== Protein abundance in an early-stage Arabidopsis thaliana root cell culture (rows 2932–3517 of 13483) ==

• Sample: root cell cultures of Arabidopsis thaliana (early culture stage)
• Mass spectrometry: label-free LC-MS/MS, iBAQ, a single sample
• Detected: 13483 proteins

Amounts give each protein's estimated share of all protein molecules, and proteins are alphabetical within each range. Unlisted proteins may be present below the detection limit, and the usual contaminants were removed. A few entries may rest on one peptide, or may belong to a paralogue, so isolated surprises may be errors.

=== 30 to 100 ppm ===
gene	description
4CLL5	Peroxisomal OPC-8:0-CoA ligase 1
ABCB25	ABC transporter B family member 25, mitochondrial
ABCG11	ABC transporter G family member 11
ABCI7	Protein ABCI7, chloroplastic
ABCI8	Iron-sulfur cluster assembly SufBD family protein ABCI8, chloroplastic
ACD11	Accelerated cell death 11
ACR11	ACT domain-containing protein ACR11
ADT1	Arogenate dehydratase/prephenate dehydratase 1, chloroplastic
AGO4	Protein argonaute 4
AIPP3	ASI1-immunoprecipitated protein 3
ALKBH1C	DNA N(6)-methyladenine demethylase ALKBH1C
AOC4	Allene oxide cyclase 4, chloroplastic
AP17	AP-2 complex subunit sigma
APL2	Glucose-1-phosphate adenylyltransferase large subunit 2, chloroplastic
APS3	ATP-sulfurylase 3, chloroplastic
APUM23	Pumilio homolog 23
ARID3	AT-rich interactive domain-containing protein 3
ARP	DNA-(apurinic or apyrimidinic site) endonuclease, chloroplastic
ARS1	Protein ABA AND ROS SENSITIVE 1
At1g01730	T1N6.14 protein
AT1G03230	
At1g03680	Thioredoxin M1, chloroplastic
At1g04430	Probable methyltransferase PMT8
At1g05270	(thale cress) hypothetical protein
At1g06070	BZIP domain-containing protein
At1g06840	Probable LRR receptor-like serine/threonine-protein kinase At1g06840
At1g06960	U2 small nuclear ribonucleoprotein B'' 2
At1g11480	Eukaryotic translation initiation factor-like protein
At1g11930	Pyridoxal phosphate homeostasis protein
At1g12010	1-aminocyclopropane-1-carboxylate oxidase 3
At1g12830	F13K23.8 protein
At1g14210	Uncharacterized protein
At1g14300	Protein HGH1 homolog
At1g15200	Pinin/SDK/MemA protein domain-containing protein
At1g15480	Pentatricopeptide repeat-containing protein At1g15480, mitochondrial
At1g15730	At1g15730/F7H2_7
At1g16520	(thale cress) hypothetical protein
At1g16790	At1g16790
At1g17330	HD/PDEase domain-containing protein
At1g18850	Uncharacterized protein
AT1G19140	
At1g20770	Vacuolar ATPase assembly protein VMA22
At1g21080	At1g21080/T22I11_9
At1g21440	At1g21440
At1g22280	Probable protein phosphatase 2C 9
At1g22970	Cyclin-D1-binding protein
At1g28350	Tyrosine--tRNA ligase 2, cytoplasmic
At1g29040	50S ribosomal protein L34
At1g29840	Alpha/beta-Hydrolases superfamily protein
At1g29850	Uncharacterized protein
At1g29980	Uncharacterized protein T1P2.9
At1g30240	Uncharacterized protein At1g30240
At1g30680	Twinkle homolog protein, chloroplastic/mitochondrial
At1g30820	CTP synthase
At1g31160	HINT 2
At1g31730	AP-4 complex subunit epsilon
At1g33590	Leucine-rich repeat (LRR) family protein
At1g35190	Fe2OG dioxygenase domain-containing protein
At1g43900	Probable protein phosphatase 2C 11
At1g48170	Proteasome assembly chaperone
At1g51580	(thale cress) hypothetical protein
At1g51730	Ubiquitin-conjugating enzyme family protein
At1g54220	Dihydrolipoyllysine-residue acetyltransferase component 3 of pyruvate dehydrogenase complex, mitochondrial
At1g55890	Small ribosomal subunit protein mS78 (rPPR3a)
At1g58280	Phosphoglycerate mutase-like protein 2
At1g59600	ZCW7
At1g60070	AP-1 complex subunit gamma-2
At1g60620	DNA-directed RNA polymerases I and III subunit RPAC1
At1g60730	Probable aldo-keto reductase 5
At1g62150	Mitochondrial transcription termination factor family protein
At1g62730	At1g62730
At1g65220	W2 domain-containing protein
At1g66180	Peptidase A1 domain-containing protein
At1g67320	Probable DNA primase large subunit
At1g67680	Signal recognition particle subunit SRP72
At1g68300	(thale cress) hypothetical protein
At1g69030	BSD domain-containing protein
At1g69510	cAMP-regulated phosphoprotein 19-related protein
At1g69680	(thale cress) hypothetical protein
At1g71850	F14O23.23 protein
At1g72340	Translation initiation factor eIF2B subunit alpha
At1g76160	Pectinesterase, putative
At2g03230	GCK domain-containing protein
At2g11000	Uncharacterized protein At2g11000
At2g15270	PRKR-interacting protein 1
At2g18330	AAA-type ATPase family protein
At2g18990	Thioredoxin domain-containing protein 9 homolog
At2g23930	Probable small nuclear ribonucleoprotein G
At2g24420	AT2G24420 protein
At2g24990	Serine/threonine-protein kinase RIO1
At2g25270	Uncharacterized protein At2g25270
At2g25280	Protein MEMO1
At2g26230	Uricase
At2g30880	Uncharacterized protein At2g30880
At2g31740	S-adenosyl-L-methionine-dependent methyltransferases superfamily protein
At2g33255	Haloacid dehalogenase-like hydrolase domain-containing protein At2g33255
At2g34160	Uncharacterized protein At2g34160
At2g34560	(thale cress) hypothetical protein
At2g35450	Uncharacterized protein At2g35450
At2g37020	Translin family protein
At2g37680	Glucose-induced degradation-like protein
At2g38580	Mitochondrial ATP synthase D chain-related protein
At2g40730	CTEXP
At2g44510	Protein BCCIP homolog
At2g45520	Coiled-coil protein
At3g01520	Universal stress protein A-like protein
At3g01850	Ribulose-phosphate 3-epimerase
At3g02420	AT3g02420/F16B3_5
At3g03010	peptidyl-tRNA hydrolase
At3g03270	(thale cress) hypothetical protein
At3g03330	AT3g03330/T21P5_25
At3g04500	(thale cress) hypothetical protein
At3g05230	Signal peptidase complex subunit 3A
At3g05760	AT3g05760/F10A16_5
At3g06040	Ribosomal protein L12/ ATP-dependent Clp protease adaptor protein ClpS family protein
At3g07565	Myb-like domain-containing protein
At3g08780	AT3g08780/F17O14_25
At3g09890	(thale cress) hypothetical protein
At3g12080	Uncharacterized protein At3g12080
At3g12370	Large ribosomal subunit protein uL10c
At3g12760	Defective in cullin neddylation protein
At3g15090	AT3g15090/K15M2_24
At3g15290	(thale cress) hypothetical protein
At3g15590	Pentatricopeptide repeat-containing protein At3g15590, mitochondrial
At3g15980	Coatomer subunit beta'-3
At3g17300	(thale cress) hypothetical protein
At3g17900	AT3g17900/MEB5_12
At3g21100	RNA-binding (RRM/RBD/RNP motifs) family protein
At3g21600	Senescence/dehydration-associated protein-like protein
At3g24080	KRR1 family protein
AT3G26780	
At3g27230	At3g27230
At3g49601	Pre-mRNA-splicing factor
At3g50520	Phosphoglycerate mutase-like protein 4
At3g51000	soluble epoxide hydrolase
At3g51140	DnaJ (DUF3353)
At3g51270	Serine/threonine-protein kinase RIO2
AT3G52660	
At3g54400	Peptidase A1 domain-containing protein
At3g54760	Dentin sialophosphoprotein-like protein
At3g58470	Protein-lysine N-methyltransferase At3g58470
At3g59200	F-box/LRR-repeat protein At3g59200
AT3G59820	
At3g60480	StAR lipid transfer-like protein
At3g60810	(thale cress) hypothetical protein
At3g60910	S-adenosyl-L-methionine-dependent methyltransferases superfamily protein
At3g61520	Pentatricopeptide repeat-containing protein At3g61520, mitochondrial
At3g62010	Metal ion-binding protein
At4g00390	Probable transcription factor At4g00390
At4g02340	soluble epoxide hydrolase
At4g02360	T14P8.17
At4g04180	P-loop containing nucleoside triphosphate hydrolases superfamily protein
At4g07950	DNA-directed RNA polymerase subunit
At4g08310	AT4G08310 protein
At4g09040	Uncharacterized protein AT4g09040
At4g09670	Uncharacterized oxidoreductase At4g09670
At4g10360	AT4G10360 protein
At4g11160	Translation initiation factor IF-2, mitochondrial
At4g12230	Maspardin
AT4G13680	
AT4G15020	
At4g15520	tRNA/rRNA methyltransferase SpoU type domain-containing protein
At4g15545	Uncharacterized protein At4g15545
At4g18465	Probable pre-mRNA-splicing factor ATP-dependent RNA helicase DEAH9
At4g19610	Nucleotide/nucleic acid binding protein
At4g23540	ARM repeat superfamily protein
At4g25900	glucose-6-phosphate 1-epimerase
At4g27450	(thale cress) hypothetical protein
At4g28200	Uncharacterized protein At4g28200
At4g28703	(thale cress) hypothetical protein
At4g28820	At4g28820
AT4G30090	
AT4G30996	
At4g31210	DNA topoisomerase
At4g31460	Large ribosomal subunit protein bL28m
At4g32610	Copper ion binding protein
At4g32680	Transmembrane protein
At4g33480	At4g33480
At4g37190	Protein misato homolog 1
At4g38370	Phosphoglycerate mutase family protein
At4g39840	Cell wall integrity/stress response component-like protein
At4g40042	Signal peptidase complex subunit 1
At5g01120	Uncharacterized protein F7J8_100
At5g01350	(thale cress) hypothetical protein
At5g01460	LIMR family protein At5g01460
At5g03430	FAD synthase
At5g06830	CDK5RAP3 protein homolog
AT5G08570	
At5g09890	non-specific serine/threonine protein kinase
At5g10050	3-oxoacyl-[acyl-carrier-protein] reductase
At5g11730	At5g11730
At5g11890	EMB3135
At5g12240	Uncharacterized protein
At5g14260	Uncharacterized protein At5g14260
At5g15980	Small ribosomal subunit protein mS81 (rPPR8)
At5g16060	COX assembly mitochondrial protein
At5g16590	Probable inactive receptor kinase At5g16590
At5g17090	Cystatin/monellin superfamily protein
At5g17160	Aspartic/glutamic acid-rich protein
At5g18420	CCR4-NOT transcription complex subunit 11
At5g19140	(thale cress) hypothetical protein
At5g20660	Zn-dependent exopeptidases superfamily protein
At5g22140	FAD/NAD(P)-binding oxidoreductase family protein
At5g22320	Leucine-rich repeat (LRR) family protein
At5g23400	(thale cress) hypothetical protein
At5g23890	AT5G23890 protein
At5g24710	Uncharacterized protein At5g24710
At5g27330	(thale cress) hypothetical protein
AT5G37480	
At5g38200	Uncharacterized protein
At5g39590	(thale cress) hypothetical protein
AT5G41730	
At5g42100	Glucan endo-1,3-beta-glucosidase 10
AT5G43460	
At5g44720	(thale cress) hypothetical protein
At5g44730	(thale cress) hypothetical protein
At5g45510	Probable disease resistance protein At5g45510
AT5G46020	
At5g49540	ER membrane protein complex subunit 6
At5g53180	Polypyrimidine tract-binding protein homolog 2
At5g55140	Large ribosomal subunit protein uL30m
At5g55180	glucan endo-1,3-beta-D-glucosidase
AT5G55210	
At5g55610	Isopentenyl-diphosphate delta-isomerase
At5g56260	Putative 4-hydroxy-4-methyl-2-oxoglutarate aldolase 3
At5g56900	Zinc finger CCCH domain-containing protein 64
At5g57370	U4/U6.U5 small nuclear ribonucleoprotein 27kDa protein domain-containing protein
At5g60590	Threonylcarbamoyl-AMP synthase
At5g61220	(thale cress) hypothetical protein
At5g61970	Signal recognition particle subunit SRP68
At5g63440	UPF0235 protein At5g63440
AT5G65760	
At5g65860	Protein arginine N-methyltransferase 2
ATG8G	Autophagy-related protein 8g
ATO	Splicing factor SF3a60 homolog
AXS1	UDP-D-apiose/UDP-D-xylose synthase 1
BAG1	BAG family molecular chaperone regulator 8, chloroplastic
BAT1	Brassinosteroid-related acyltransferase 1
BCAT5	Branched-chain-amino-acid aminotransferase 5, chloroplastic
BCCP2	Biotin carboxyl carrier protein of acetyl-CoA carboxylase 2, chloroplastic
BETAA-AD	Beta-adaptin-like protein A
BHP	Serine/threonine-protein kinase 12
BIG	Auxin transport protein BIG
BRIX1-1	Ribosome biogenesis protein BRX1 homolog 1
BRO1	Vacuolar-sorting protein BRO1
CAF1-7	Probable CCR4-associated factor 1 homolog 7
CALS10	Callose synthase 10
CAMTA2	Calmodulin-binding transcription activator 2
CAND7	Protein CANDIDATE G-PROTEIN COUPLED RECEPTOR 7
CAPH	Condensin complex subunit 2
CBSCBS2	SNF1-related protein kinase regulatory subunit gamma-1-like
CBSX1	CBS domain-containing protein CBSX1, chloroplastic
CDC25	Dual specificity phosphatase Cdc25
CDC48C	Cell division control protein 48 homolog C
CDC48E	Cell division control protein 48 homolog E
CDKA-1	Cyclin-dependent kinase A-1
CDKB2-1	Cyclin-dependent kinase B2-1
CID3	Polyadenylate-binding protein-interacting protein 3
CID4	Polyadenylate-binding protein-interacting protein 4
CIPK26	CBL-interacting serine/threonine-protein kinase 26
CKA3	Casein kinase II subunit alpha-3
CKS1	Cyclin-dependent kinases regulatory subunit 1
CLASP	CLIP-associated protein
CLPB1	Chaperone protein ClpB1
CML24	Calcium-binding protein CML24
COAE	Dephospho-CoA kinase
COV1	Protein CONTINUOUS VASCULAR RING 1
CP31B	RNA-binding protein CP31B, chloroplastic
CpNIFS3	Probable L-cysteine desulfhydrase, chloroplastic
CRWN1	Protein CROWDED NUCLEI 1
CSD1	Superoxide dismutase [Cu-Zn] 1
CSE	Caffeoylshikimate esterase
CSN5B	COP9 signalosome complex subunit 5b
CTN	Splicing factor Cactin
CTU2	Cytoplasmic tRNA 2-thiolation protein 2
CUV	Pre-mRNA-splicing factor ATP-dependent RNA helicase DEAH7
CWINV1	Beta-fructofuranosidase, insoluble isoenzyme CWINV1
CYB561A	Transmembrane ascorbate ferrireductase 1
CYC1-2	Cytochrome c1 2, heme protein, mitochondrial
CYP21-2	Peptidyl-prolyl cis-trans isomerase CYP21-2
CYP21-4	Peptidyl-prolyl cis-trans isomerase CYP21-4
CYP63	Peptidyl-prolyl cis-trans isomerase CYP63
CYP95	Peptidyl-prolyl cis-trans isomerase CYP95
DCI1	Delta(3,5)-Delta(2,4)-dienoyl-CoA isomerase, peroxisomal
DDM1	ATP-dependent DNA helicase DDM1
DEX1	Protein DEFECTIVE IN EXINE FORMATION 1
DF1	Trihelix transcription factor DF1
DHAR3	Glutathione S-transferase DHAR3, chloroplastic
DIM1A	Ribosomal RNA small subunit methyltransferase
DJ1D	Protein DJ-1 homolog D
DJA6	Chaperone protein dnaJ A6, chloroplastic
DMT1	DNA (cytosine-5)-methyltransferase 1
DRB1	Double-stranded RNA-binding protein 1
DRP5A	Dynamin-related protein 5A
DTX29	Protein DETOXIFICATION 29
DXR	1-deoxy-D-xylulose 5-phosphate reductoisomerase, chloroplastic
E1-BETA-2	Pyruvate dehydrogenase E1 component subunit beta-3, chloroplastic
EBS	Chromatin remodeling protein EBS
EIF3B-2	
EIF4G	Eukaryotic translation initiation factor 4G
EIF6-1	Eukaryotic translation initiation factor 6-1
ELP2	Elongator complex protein 2
EMB2769	
ERABP1	Auxin-binding protein 1
ERDJ2B	DnaJ protein ERDJ2B
ERF1-3	Eukaryotic peptide chain release factor subunit 1-3
ESP3	Pre-mRNA-splicing factor ATP-dependent RNA helicase DEAH1
ETFA	Electron transfer flavoprotein subunit alpha, mitochondrial
ETFB	Electron transfer flavoprotein subunit beta, mitochondrial
ETG1	Mini-chromosome maintenance complex-binding protein
EXPA13	Expansin-A13
EYA	Protein phosphatase EYA
FAAH	Fatty acid amide hydrolase
FAHD1	Oxaloacetate tautomerase FAHD1, mitochondrial
FKBP43	Peptidyl-prolyl cis-trans isomerase FKBP43
FLA2	Fasciclin-like arabinogalactan protein 2
FLXL3	Protein FLX-like 3
FTIP3	FT-interacting protein 3
FTSH10	ATP-dependent zinc metalloprotease FTSH 10, mitochondrial
FTSH2	ATP-dependent zinc metalloprotease FTSH 2, chloroplastic
FUT1	Galactoside 2-alpha-L-fucosyltransferase
FYPP1	Phytochrome-associated serine/threonine-protein phosphatase 1
G6PD3	Glucose-6-phosphate 1-dehydrogenase 3, chloroplastic
GAMMA-ADR	AP-1 complex subunit gamma-1
GATA	Glutamyl-tRNA(Gln) amidotransferase subunit A, chloroplastic/mitochondrial
GB1	Guanine nucleotide-binding protein subunit beta
GDPD5	Glycerophosphodiester phosphodiesterase GDPD5
GET1	Protein GET1
GLB1	Nitrogen regulatory protein P-II homolog
GLP4	Germin-like protein subfamily 2 member 1
GLX2-4	Probable hydroxyacylglutathione hydrolase 2, chloroplastic
GLY3	Persulfide dioxygenase ETHE1 homolog, mitochondrial
GONST3	GDP-mannose transporter GONST3
GPDHC1	Glycerol-3-phosphate dehydrogenase [NAD(+)] GPDHC1, cytosolic
GPX8	Probable glutathione peroxidase 8
GRF8	14-3-3-like protein G-BOX factor 14 kappa
GRH1	GRR1-like protein 1
GSTF7	Glutathione S-transferase F7
GSTL3	Glutathione S-transferase L3
GTE4	Transcription factor GTE4
GWD1	Alpha-glucan water dikinase 1, chloroplastic
HCC1	Protein SCO1 homolog 1, mitochondrial
HDG7	Homeobox-leucine zipper protein HDG7
HISN7	Bifunctional phosphatase IMPL2, chloroplastic
HISN8	Histidinol dehydrogenase, chloroplastic
HMA5	Probable copper-transporting ATPase HMA5
HMT-1	Homocysteine S-methyltransferase 1
HST1	Protein HASTY 1
HXK2	Hexokinase-2
HY5	Transcription factor HY5
IBR5	Protein-tyrosine-phosphatase IBR5
IF3-1	Translation initiation factor IF3-1, mitochondrial
ILL1	IAA-amino acid hydrolase ILR1-like 1
IMK2	Probably inactive leucine-rich repeat receptor-like protein kinase IMK2
IPK2a	Inositol polyphosphate multikinase alpha
IPP2	Isopentenyl-diphosphate Delta-isomerase II, chloroplastic
IPS1	Inositol-3-phosphate synthase isozyme 1
IWS1	Protein IWS1 homolog 1
JAL33	Jacalin-related lectin 33
JMJ25	Lysine-specific demethylase JMJ25
KIN14B	Kinesin-like protein KIN-14B
LACS2	Long chain acyl-CoA synthetase 2
LARP6A	La-related protein 6A
LIP2	Octanoyltransferase LIP2, mitochondrial
LPP3	Putative lipid phosphate phosphatase 3, chloroplastic
LSM6B	Sm-like protein LSM36B
LTP10	Non-specific lipid-transfer protein 10
LUG	Transcriptional corepressor LEUNIG
LYM2	LysM domain-containing GPI-anchored protein 2
MAD1	Mitotic spindle checkpoint protein MAD1
MAEA	Protein MAEA homolog
MAP65-2	65-kDa microtubule-associated protein 2
MCTP16	Multiple C2 domain and transmembrane region protein 16
MDAR4	Monodehydroascorbate reductase 4, peroxisomal
MDN1	Midasin
MED8	Mediator of RNA polymerase II transcription subunit 8
MIRO2	Mitochondrial Rho GTPase 2
MKK1	Mitogen-activated protein kinase kinase 1
MKK4	Mitogen-activated protein kinase kinase 4
MKK5	Mitogen-activated protein kinase kinase 5
MKK6	Mitogen-activated protein kinase kinase 6
MMT1	Methionine S-methyltransferase
MNS1	Mannosyl-oligosaccharide 1,2-alpha-mannosidase MNS1
MORF6	Multiple organellar RNA editing factor 6, mitochondrial
MOS4	Pre-mRNA-splicing factor SPF27 homolog
MPK3	Mitogen-activated protein kinase 3
MRE11	Double-strand break repair protein MRE11
MRF1	MA3 DOMAIN-CONTAINING TRANSLATION REGULATORY FACTOR 1
MSH2	DNA mismatch repair protein MSH2
MSL10	Mechanosensitive ion channel protein 10
MTPC4	Metal tolerance protein C4
MUB1	Membrane-anchored ubiquitin-fold protein 1
MYH	Adenine DNA glycosylase
NAC052	NAC domain containing protein 52
NADP-ME4	NADP-dependent malic enzyme 4, chloroplastic
NCA1	Protein NCA1
NEK7	Serine/threonine-protein kinase Nek7
NFYC9	Nuclear transcription factor Y subunit C-9
NMT3	Phosphoethanolamine N-methyltransferase 3
NPF8.3	Protein NRT1/ PTR FAMILY 8.3
NQR	
NUDT7	Nudix hydrolase 7
NUP1	Nuclear pore complex protein NUP1
NUP160	Nuclear pore complex protein NUP160
NUP35	Nuclear pore complex protein NUP35
NUP43	Nuclear pore complex protein NUP43
NUP93B	Nuclear pore complex protein NUP93B
OEP21B	Outer envelope pore protein 21B, chloroplastic
OSCA3.1	Hyperosmolality-gated Ca2+ permeable channel 3.1
OVA3	Glutamate--tRNA ligase, chloroplastic/mitochondrial
P23-2	Co-chaperone protein p23-2
P4H1	Prolyl 4-hydroxylase 1
P4H10	Probable prolyl 4-hydroxylase 10
P67	Pentatricopeptide repeat-containing protein At4g16390, chloroplastic
PABN3	Polyadenylate-binding protein 3
PAD2	Proteasome subunit alpha type-7-B
PANK2	Pantothenate kinase 2
PATL3	Patellin-3
PCMP-H53	Pentatricopeptide repeat-containing protein At4g33170
PCO4	Plant cysteine oxidase 4
PDIL5-3	Protein disulfide-isomerase 5-3
PDR2	Probable manganese-transporting ATPase PDR2
PDS	15-cis-phytoene desaturase, chloroplastic/chromoplastic
PDS5E	Sister chromatid cohesion protein PDS5 homolog E
PEL1	Protein PELOTA 1
PER17	Peroxidase 17
PER23	Peroxidase 23
PEX11A	Peroxisomal membrane protein 11A
PEX11C	Peroxisomal membrane protein 11C
PFD1	Prefoldin subunit 1
PFD6	Prefoldin subunit 6
PGIP2	Polygalacturonase inhibitor 2
PGPP1	Phosphatidylglycerophosphate phosphatase 1, chloroplastic/mitochondrial
PHF1	SEC12-like protein 1
PLDDELTA	Phospholipase D delta
PMDH2	Malate dehydrogenase 2, peroxisomal
PME44	Probable pectinesterase/pectinesterase inhibitor 44
PMP	
PNC2	Peroxisomal adenine nucleotide carrier 2
POLA2	
POLD1	DNA polymerase delta catalytic subunit
PP16-1	16 kDa phloem protein 1
PPC4-2	Probable protein phosphatase 2C 21
PPCS1	Phosphopantothenate--cysteine ligase 1
PRF3	Profilin-3
PRMT14	Probable histone-arginine methyltransferase 1.4
PRN1	Pirin-1
PRP40A	Pre-mRNA-processing protein 40A
PRR1	Pinoresinol reductase 1
PRS2	Ribose-phosphate pyrophosphokinase 2, chloroplastic
PSAT2	Phosphoserine aminotransferase 2, chloroplastic
PSD3	Phosphatidylserine decarboxylase proenzyme 3
PTEN2A	Phosphatidylinositol 3,4,5-trisphosphate 3-phosphatase and protein-tyrosine-phosphatase PTEN2A
PUMY	Pseudouridine-5'-phosphate glycosidase
PXN	Peroxisomal nicotinamide adenine dinucleotide carrier
PYD3	Beta-ureidopropionase
PYM	Partner of Y14 and mago
QUA3	Probable pectin methyltransferase QUA3
RABA1D	Ras-related protein RABA1d
RABA5C	Ras-related protein RABA5c
RABB1B	Ras-related protein RABB1b
RABD2A	Ras-related protein RABD2a
RABE1D	Ras-related protein RABE1d
RABG3C	Ras-related protein RABG3c
RBL2	RHOMBOID-like protein 2
RDM4	RNA-directed DNA methylation 4
RDR6	RNA-dependent RNA polymerase 6
REIL1	Cytoplasmic 60S subunit biogenesis factor REI1 homolog 1
REP	Rab escort protein 1
RFC5	Replication factor C subunit 5
RFS6	Probable galactinol--sucrose galactosyltransferase 6
RGTB1	Geranylgeranyl transferase type-2 subunit beta 1
RH22	DEAD-box ATP-dependent RNA helicase 22
RHON1	Rho-N domain-containing protein 1, chloroplastic
RID2	18S rRNA (guanine-N(7))-methyltransferase RID2
RNJ	Ribonuclease J
RNS1	Ribonuclease 1
RPE	Ribulose-5-phosphate-3-epimerase, chloroplastic
RPL10AC	Large ribosomal subunit protein uL1x
RPL13AD	Large ribosomal subunit protein uL13w
RPL18AD	Large ribosomal subunit protein eL20w
RPL4	Large ribosomal subunit protein uL4c
RPN9A	26S proteasome non-ATPase regulatory subunit 13 homolog A
RPS1	Small ribosomal subunit protein bS1c
rps15	Small ribosomal subunit protein uS15c
RPS16-1	Small ribosomal subunit protein bS16cy
RPS17	Small ribosomal subunit protein uS17c
rps4	Small ribosomal subunit protein uS4c
RPS5B	Small ribosomal subunit protein uS7y
RRF	Ribosome-recycling factor, chloroplastic
RRL	Protein RETARDED ROOT GROWTH-LIKE
RSA1	Protein SHORT ROOT IN SALT MEDIUM 1
RTNLB5	Reticulon-like protein B5
RZ1B	Glycine-rich RNA-binding protein RZ1B
SAE1A	SUMO-activating enzyme subunit 1A
SAE2	SUMO-activating enzyme subunit 2
SAL3	Probable 3'(2'),5'-bisphosphate nucleotidase 3
SAT5	Serine acetyltransferase 5
SBE2.2	1,4-alpha-glucan-branching enzyme 2-2, chloroplastic/amyloplastic
SCL33	Serine/arginine-rich SC35-like splicing factor SCL33
SCPL26	Serine carboxypeptidase-like 26
SEC24C	Protein transport protein SEC24 C
SEU	Transcriptional corepressor SEUSS
SG1	protein SLOW GREEN 1, chloroplastic
SGT1A	Protein SGT1 homolog A
SH3P3	SH3 domain-containing protein 3
SKIP17	F-box protein SKIP17
SMC4	Structural maintenance of chromosomes protein 4
SNX1	Sorting nexin 1
SPP1	Probable sucrose-phosphatase 1
SPPL1	Signal peptide peptidase-like 1
SRK2A	Serine/threonine-protein kinase SRK2A
SRK2G	Serine/threonine-protein kinase SRK2G
STA1	Protein STABILIZED1
STIC2	Nucleoid-associated protein At2g24020, chloroplastic
STY46	Serine/threonine-protein kinase STY46
SUFE1	SufE-like protein 1, chloroplastic/mitochondrial
SUN2	SUN domain-containing protein 2
SWO1	Protein SWOLLEN 1
SYD	Chromatin structure-remodeling complex protein SYD
SYNO	Asparagine--tRNA ligase, chloroplastic/mitochondrial
SYP132	Syntaxin-132
SYP32	Syntaxin-32
SYT5	Synaptotagmin-5
TAP46	PP2A regulatory subunit TAP46
TFCE	Tubulin-folding cofactor E
THAL	Protein THALLO
THI1	Thiamine thiazole synthase, chloroplastic
THY-2	Bifunctional dihydrofolate reductase-thymidylate synthase 2
TMN4	Transmembrane 9 superfamily member 4
TOL9	TOM1-like protein 9
TOP1A	DNA topoisomerase 1 alpha
TOPP6	Serine/threonine-protein phosphatase PP1 isozyme 6
TPK1	Thiamine pyrophosphokinase 1
TPR2	
TPR4	Topless-related protein 4
TRO	Protein TRAUCO
TRS120	Trafficking protein particle complex II-specific subunit 120 homolog
TRZ3	tRNase Z TRZ3, mitochondrial
TTL4	TPR repeat-containing thioredoxin TTL4
TTM2	Inorganic pyrophosphatase TTM2
UAH	Ureidoglycolate hydrolase
UBP1A	Oligouridylate-binding protein 1A
UBP3	Ubiquitin carboxyl-terminal hydrolase 3
UBP5	Ubiquitin carboxyl-terminal hydrolase 5
UGGT	UDP-glucose:glycoprotein glucosyltransferase
UGT71C2	UDP-glycosyltransferase 71C2
UGT71C5	UDP-glycosyltransferase 71C5
UGT73B5	UDP-glycosyltransferase 73B5
UGT75D1	UDP-glycosyltransferase 75D1
UGT80A2	Sterol 3-beta-glucosyltransferase UGT80A2
UGT85A2	UDP-glycosyltransferase 85A2
UGT89B1	Flavonol 3-O-glucosyltransferase UGT89B1
UKL1	Uridine/cytidine kinase UKL1, chloroplastic
UKL4	Uridine kinase-like protein 4
UP3	Stress-response A/B barrel domain-containing protein UP3
UPF3	Regulator of nonsense transcripts UPF3
UPL3	E3 ubiquitin-protein ligase UPL3
URH1	Uridine nucleosidase 1
USP	UDP-sugar pyrophosphorylase
UXS4	UDP-glucuronic acid decarboxylase 4
VAMP727	Vesicle-associated membrane protein 727
VCC	Protein VASCULATURE COMPLEXITY AND CONNECTIVITY
VHA-B2	V-type proton ATPase subunit B2
VHA-D	V-type proton ATPase subunit D
VIP6	Protein CTR9 homolog
VLN2	Villin-2
VLN4	Villin-4
VPS26A	Vacuolar protein sorting-associated protein 26A
VTE3	2-methyl-6-phytyl-1,4-hydroquinone methyltransferase, chloroplastic
WAV2	Alpha/beta hydrolase domain-containing protein WAV2
WAVH2	Probable E3 ubiquitin-protein ligase WAVH2
WDR26	WD repeat-containing protein 26 homolog
WDR5B	COMPASS-like H3K4 histone methylase component WDR5B
WLIM2B	LIM domain-containing protein WLIM2b
XERO2	Dehydrin Xero 2
XK2	Xylulose kinase 2
XRN2	5'-3' exoribonuclease 2
XXT1	Xyloglucan 6-xylosyltransferase 1
XXT2	Xyloglucan 6-xylosyltransferase 2
XYL1	Alpha-xylosidase 1
YBEY	Endoribonuclease YBEY, chloroplastic
YKT61	VAMP-like protein YKT61
YLS8	Thioredoxin-like protein YLS8
ZDP	Polynucleotide 3'-phosphatase ZDP
ZFWD2	Zinc finger CCCH domain-containing protein 63